== Metabolites of sheep longissimus dorsi muscle on a control diet, positive-ion LC-MS/MS ==

Growing female crossbred mutton sheep (Suffolk × Hu) received a standard ration without mulberry leaves for 50 days as the control arm of a mulberry-leaf feeding trial. Longissimus dorsi muscle was sampled shortly after slaughter, frozen, and extracted with aqueous methanol. The extract was analysed by targeted liquid chromatography–tandem mass spectrometry in positive-ion mode, which favours amines, amino acids, acylcarnitines and choline-containing lipids.

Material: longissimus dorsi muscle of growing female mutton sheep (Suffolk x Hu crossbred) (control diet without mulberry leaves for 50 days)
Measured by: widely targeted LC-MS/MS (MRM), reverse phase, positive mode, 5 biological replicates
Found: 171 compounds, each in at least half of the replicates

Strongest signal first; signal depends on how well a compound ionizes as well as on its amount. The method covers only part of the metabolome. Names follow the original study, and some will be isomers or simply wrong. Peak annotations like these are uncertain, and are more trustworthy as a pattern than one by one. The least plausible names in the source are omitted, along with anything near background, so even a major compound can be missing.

CAR 2:0; Anserine; Nicotinamide; IMP; Phenylalanine; CAR 4:0; Histidine; Carnitine; LPC 16:0; CAR 3:0; LPC O-16:0; Betaine; CAR 18:0; Tyrosine.
Alanine; LPC 18:0; Glycerophosphocholine; CAR 4:0;DC; Valine; LPC 18:1; CAR 16:0; Phosphocholine; N-Acetylhistidine; Lysine: found in 4 of 5; LPC 18:2; Hypoxanthine; Isoleucine; trans-4-Hydroxyproline.
Proline; Pyroglutamic acid; CAR 16:0;OH; CAR 6:0; LPC O-18:1; Methionine; CAR 5:0; CAR 18:0;OH; Phe-Gly; LPC O-18:0; LPC 20:4; Ser-Phe; LPE 18:2; LPC 20:3.
Thr-Ile; Arginine; CAR 18:2; Pro-Hyp; Pro-Leu; Ser-Val; Phe-Glu; Ser-Leu; Ser-Ile; Glutathione disulfide; Asp-Phe; Asp-Ile; N-Acetylglucosamine: found in 3 of 5; Ala-Tyr.
LPC 16:1; Cysteine; Creatinine; Phosphocreatine; Tyr-Glu; Adenosine; CAR 16:1; Val-Tyr; Pseudouridine; Pro-Asn; Spermidine; N6,N6,N6-Trimethyllysine; N6-Acetyllysine; Phe-Thr.
Histamine; CAR 10:0; Tyr-Gly; Cytosine; LPC 15:0; Uracil; Tyr-Leu; Ornithine; Pro-Glu; 5'-Methylthioadenosine; LPC 22:5; Cytidine; S-Adenosylmethionine; CAR 12:0.
Ala-Phe; Ser-Pro; Pro-Asp; Ala-Val; Dimethylarginine; Phe-Pro; Tyr-Ser; Xanthosine 5'-monophosphate; Val-Ile; LPC 22:4; Pro-Ser; Pro-Ala; Thr-Tyr; SDMA.
Tyr-Asp; Ser-Lys; Phe-Ala; Adenine; UMP; Phe-Val; Pro-Phe; Thr-Glu; 5-Aminopentanoic acid; CAR 12:1; N-Acetylputrescine; Tyr-Thr; LPC 14:0; ADP.
Asn-Leu; CAR 5:0;DC; Asp-Tyr; Ser-Trp; Pyridoxal; Thr-Arg; Pro-Val; 1-Methylhistamine; Hippuric acid; Thymidine; CAR 14:2; Arg-Ile; Trp-Pro; Guanine: found in 4 of 5.
Glycine; gamma-Glu-Cys; CAR 10:1; NMN; Phe-Tyr; Asn-Met; Trp-Ser; Arg-Phe; Pro-Arg; Fructose 6-phosphate; Cys-Gly; Sphinganine; Thr-His; Ser-Arg.
Palmitoylethanolamide; Deoxycytidine; Phe-Lys; Tyr-Tyr; Ala-Met; Val-Arg; N-Acetylarginine; CAR 8:0; Choline; Ser-Glu; Arg-Met; Thr-Thr; N1-Acetylspermidine; Arg-Lys.
Phe-Asn; FMN; Thr-Ser; dCMP; Phe-His; dAMP; Trp-His; LPE 16:1; Asp-Arg; Ser-Ser: found in 4 of 5; Thiamine; Ala-Ser; Hypotaurine; Deoxyadenosine.
Phe-Phe; Thiamine monophosphate; Pyridoxamine.

Acetylcarnitine and other short-chain acylcarnitines, free carnitine, anserine and IMP sit near the top, consistent with skeletal muscle: anserine is a methylated histidine dipeptide related to carnosine and found in muscle, carnitine shuttles fatty acids into mitochondria, and IMP forms from ATP breakdown after slaughter. Lysophosphatidylcholines and free amino acids such as phenylalanine, histidine and alanine are also prominent. Because ionization efficiency differs between compounds, these ranks are not a direct measure of relative amount.